## Cer 18:1;O3/22:0;O

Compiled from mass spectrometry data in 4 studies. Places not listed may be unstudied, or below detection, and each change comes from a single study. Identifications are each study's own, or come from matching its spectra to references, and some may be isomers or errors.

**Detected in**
shoot (Arabidopsis thaliana) — 1 study
seed (Arabidopsis thaliana) — 1 study
root (Arabidopsis thaliana) — 1 study
seed (Chenopodium album) — 1 study
seed (Chenopodium formosanum) — 1 study
seed (Chenopodium quinoa) — 1 study

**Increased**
ire1a ire1b double mutant vs wild type, both on tunicamycin — roots of 14-day-old Arabidopsis thaliana seedlings grown in vitro — 1.7x (n=6)
100 ng/ml tunicamycin vs 0.01% DMSO mock, ire1a ire1b double mutant — shoots of 14-day-old Arabidopsis thaliana seedlings grown in vitro — 1.5x (n=6)
ire1a ire1b double mutant vs wild type, both on 100 ng/ml tunicamycin — shoots of 14-day-old Arabidopsis thaliana seedlings grown in vitro — 1.5x (n=6)